## Ile-Tyr

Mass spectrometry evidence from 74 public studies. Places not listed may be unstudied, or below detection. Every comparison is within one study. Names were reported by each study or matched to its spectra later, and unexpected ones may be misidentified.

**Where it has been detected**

  feces (Mus musculus); 9 studies
  feces (Homo sapiens); 8 studies
  cecal contents (Mus musculus); 5 studies
  liver (Mus musculus); 4 studies
  colon contents (Mus musculus); 4 studies
  cecal contents (Gallus gallus); 2 studies
  saliva (Homo sapiens); 2 studies
  intestinal contents (Larimichthys crocea); 2 studies
  intestinal contents (Acrossocheilus fasciatus); 1 study
  cultured cells (Alexandrium pacificum); 1 study
  feces (Andrias davidianus); 1 study
  abdomen (Apis mellifera); 1 study
  leaf (Arabidopsis thaliana); 1 study
  leaf (Arabidopsis thaliana with Pseudomonas syringae); 1 study
  polyp (Aurelia coerulea); 1 study
  polyp (Aurelia coerulea with Bacillus paramycoides); 1 study
  fruiting body (Auricularia heimuer); 1 study
  tea infusion (Camellia sinensis); 1 study
  rumen fluid (Capra hircus); 1 study
  intestine (Eleutheronema tetradactylum); 1 study
  jejunal contents (Gallus gallus); 1 study
  colorectal tumor (Homo sapiens); 1 study
  HCT116 cells (Homo sapiens); 1 study
  stomach (Homo sapiens); 1 study
  left atrial appendage (Homo sapiens); 1 study
  skin fibroblasts (Homo sapiens); 1 study
  semen (Homo sapiens); 1 study
  colorectum (Homo sapiens); 1 study
  intestinal contents (Micropterus salmoides); 1 study
  hematopoietic stem cells (Mus musculus); 1 study
  tumor-associated macrophages (Mus musculus); 1 study
  feces (Mus musculus with Limosilactobacillus fermentum); 1 study
  intestine (Mus musculus); 1 study
  gut contents (Mus musculus); 1 study
  root (Nicotiana tabacum); 1 study
  longissimus dorsi muscle (Oryctolagus cuniculus); 1 study
  feces (Ovis aries); 1 study
  longissimus dorsi muscle (Ovis aries); 1 study
  cultured cells (Pseudomonas aeruginosa); 1 study
  cecal contents (Rattus norvegicus); 1 study
  INS-1 cells (Rattus norvegicus); 1 study
  liver (Silurus meridionalis); 1 study
  intestinal contents (Siniperca chuatsi); 1 study
  cultured cells (Staphylococcus aureus); 1 study
  biceps femoris muscle (Sus scrofa); 1 study
  mycelium (Verticillium dahliae); 1 study

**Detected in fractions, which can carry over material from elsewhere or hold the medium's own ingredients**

  cultured cells, culture medium (Enterococcus faecium); 1 study
  root, root exudates (Glycine max); 1 study
  cultured cells, culture medium (Pseudarthrobacter oxydans); 1 study

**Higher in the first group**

  co-culture with Bacillus SG15 vs seawater, 32 days, in polyps of the moon jellyfish Aurelia coerulea: 3.1-fold (n=6)

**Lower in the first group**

  post-cholecystectomy diarrhea vs healthy, in human stool: 2.4-fold (n=17)